Methylmalonic acid

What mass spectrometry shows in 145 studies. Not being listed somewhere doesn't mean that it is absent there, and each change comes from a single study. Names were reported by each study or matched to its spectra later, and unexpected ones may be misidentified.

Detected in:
- blood serum (Mus musculus)  15 studies
- blood plasma (Homo sapiens)  12 studies
- feces (Homo sapiens)  10 studies
- feces (Mus musculus)  10 studies
- blood serum (Homo sapiens)  9 studies
- liver (Mus musculus)  8 studies
- urine (Homo sapiens)  7 studies
- blood plasma (Mus musculus)  4 studies
- blood serum (Rattus norvegicus)  4 studies
- cecal contents (Gallus gallus)  3 studies
- cecal contents (Mus musculus)  3 studies
- colon contents (Mus musculus)  3 studies
- rumen fluid (Bos taurus)  2 studies
- blood serum (Gallus gallus)  2 studies
- breast milk (Homo sapiens)  2 studies
- gastrocnemius muscle (Mus musculus)  2 studies
- quadriceps muscle (Mus musculus)  2 studies
- brain (Mus musculus)  2 studies
- heart (Mus musculus)  2 studies
- cecal contents (Rattus norvegicus)  2 studies
- liver (Rattus norvegicus)  2 studies
- seed (Amaranthus caudatus)  1 study
- seed (Amaranthus hypochondriacus)  1 study
- hindgut (Apis mellifera)  1 study
- abdomen (Apis mellifera)  1 study
- taproot (Beta vulgaris)  1 study
- rumen fluid (Bos grunniens)  1 study
- blood serum (Bos taurus)  1 study
- urine (Bos taurus)  1 study
- milk (Bos taurus)  1 study
- rumen fluid (Capra hircus)  1 study
- blood serum (Capra hircus)  1 study
- head (Drosophila melanogaster)  1 study
- feces (Felis catus)  1 study
- cecum (Gallus gallus)  1 study
- HEK293 cells (Homo sapiens)  1 study
- bronchoalveolar lavage fluid (Homo sapiens)  1 study
- dried blood spot (Homo sapiens)  1 study
- THLE-2 cells (Homo sapiens)  1 study
- saliva (Homo sapiens)  1 study
- biliary organoids (Homo sapiens)  1 study
- bronchial epithelial lining fluid (Homo sapiens)  1 study
- nasal lavage fluid (Homo sapiens)  1 study
- sputum (Homo sapiens)  1 study
- meconium (Homo sapiens)  1 study
- MCF-7 cells (Homo sapiens)  1 study
- MDA-MB-231 cells (Homo sapiens)  1 study
- glioblastoma xenograft (Homo sapiens with Mus musculus)  1 study
- ascending aorta (Homo sapiens)  1 study
- THP-1 cells (Homo sapiens)  1 study
- pancreas (Homo sapiens)  1 study
- Panc 10.05 cells (Homo sapiens)  1 study
- ISE6 cells (Ixodes scapularis)  1 study
- ISE6 cells (Ixodes scapularis with Anaplasma phagocytophilum)  1 study
- ISE6 cells (Ixodes scapularis with Borrelia burgdorferi)  1 study
- ISE6 cells (Ixodes scapularis with Rickettsia buchneri)  1 study
- feces (Manis javanica with Manis pentadactyla)  1 study
- seed (Medicago truncatula)  1 study
- duodenal contents (Mus musculus)  1 study
- jejunal contents (Mus musculus)  1 study
- ileal contents (Mus musculus)  1 study
- enthesis interstitial fluid (Mus musculus)  1 study
- colon (Mus musculus)  1 study
- subcutaneous adipose tissue (Mus musculus)  1 study
- lung (Mus musculus)  1 study
- J2 macrophages (Mus musculus)  1 study
- J2 macrophages (Mus musculus with Cowpox virus)  1 study
- brown adipocytes (Mus musculus)  1 study
- kidney (Mus musculus)  1 study
- epididymal white adipose tissue (Mus musculus)  1 study
- skeletal muscle (Mus musculus)  1 study
- visceral white adipose tissue (Mus musculus)  1 study
- embryonic stem cells (Mus musculus)  1 study
- placenta (Mus musculus)  1 study
- cerebral cortex (Mus musculus)  1 study
- embryonic fibroblasts (Mus musculus)  1 study
- striatum (Mus musculus)  1 study
- blood serum (Mus musculus with Babesia microti)  1 study
- longissimus dorsi muscle (Oryctolagus cuniculus)  1 study
- grain (Oryza sativa)  1 study
- rumen fluid (Ovis aries)  1 study
- longissimus dorsi muscle (Ovis aries)  1 study
- rumen contents (Ovis aries)  1 study
- blood plasma (Rattus norvegicus)  1 study
- feces (Rattus norvegicus)  1 study
- colon (Rattus norvegicus)  1 study
- urine (Rattus norvegicus)  1 study
- cultured cells (Saccharomyces cerevisiae)  1 study
- intestine (Seriola dumerili)  1 study
- blood serum (Sus scrofa)  1 study
- cervix (Sus scrofa)  1 study
- endometrium (Sus scrofa)  1 study
- leaf (Vitis vinifera)  1 study
- grassland soil (microbial community)  1 study

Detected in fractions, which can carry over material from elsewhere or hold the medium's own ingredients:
- MSIE cells, culture medium (Mus musculus)  1 study

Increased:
- DSS-induced colitis vs control [feces of C57BL/6J mice]: 1.8x (n=5)
- inflammatory bowel disease vs healthy controls [human feces]: 3.8x (n=43)
- subarachnoid hemorrhage vs sham (24 h) [colon feces of adult male C57BL/6J mice]: 2.7x (n=7)
- yogurt (fermented) vs non-fermented milk [lyophilized dairy products made from cow's milk]: 1.8x (n=5)

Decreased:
- 30% alcohol (8 weeks) vs no alcohol [duodenal contents of male C57BL/6 mice]: 3.3x (n=6)
- Fu brick tea polysaccharides vs untreated, both with DSS-induced colitis [feces of C57BL/6J mice]: 3.5x (n=5)
- intermittent fasting vs control [liver tissue of mice with MAFLD-associated hepatocellular carcinoma]: 4.6x (n=5)

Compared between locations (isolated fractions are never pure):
- colonic vs duodenal contents, control mice [Mus musculus]: 3.1x higher (n=6)